Title: Polyunsaturated phosphatidylcholine species in mouse brain synaptic vesicle membranes

Synaptic vesicles were purified from mouse brain, solubilised in cold Triton X-100, and separated on a sucrose gradient. This yielded a detergent-resistant lipid-raft fraction, marked by flotillin-2, and a detergent-soluble non-raft fraction. Lipids from both fractions were extracted with MTBE and identified by reversed-phase LC-MS/MS in negative ion mode. This page lists the phosphatidylcholine species that were identified, without amounts.

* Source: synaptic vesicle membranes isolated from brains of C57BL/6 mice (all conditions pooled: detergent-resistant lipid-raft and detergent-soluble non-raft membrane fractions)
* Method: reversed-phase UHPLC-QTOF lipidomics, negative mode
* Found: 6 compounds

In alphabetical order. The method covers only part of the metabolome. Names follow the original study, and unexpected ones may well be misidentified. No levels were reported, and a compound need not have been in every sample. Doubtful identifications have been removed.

* PC 16:0_22:4
* PC 16:0_22:6
* PC 18:0_20:3
* PC 18:0_20:4
* PC 18:0_22:6
* PC 18:1_20:4

Every species here pairs a saturated or monounsaturated chain with a polyunsaturated one: docosahexaenoic (22:6), arachidonic (20:4), adrenic (22:4) or 20:3. Such pairings are characteristic of neuronal membrane phospholipids. Because the fractions came from detergent treatment of isolated vesicles, the names reflect both raft and non-raft vesicle membrane together.